# Homovanillic acid sulfate

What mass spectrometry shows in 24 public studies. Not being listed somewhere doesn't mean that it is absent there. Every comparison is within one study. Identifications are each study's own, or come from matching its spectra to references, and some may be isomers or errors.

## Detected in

  urine (Homo sapiens); 7 studies
  blood serum (Mus musculus); 6 studies
  blood plasma (Homo sapiens); 5 studies
  blood serum (Homo sapiens); 4 studies
  blood plasma (Mus musculus); 2 studies
  fetal serum (Mus musculus); 1 study
  urine (Rattus norvegicus); 1 study
  cecal content (Sus scrofa); 1 study

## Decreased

  liver cirrhosis vs healthy, in human blood serum: 2.5× (n=26)
  ultra-processed diet vs unprocessed diet (2 weeks each, crossover), in urine (spot and 24-h) of adults in an inpatient feeding trial: 1.7× (n=20)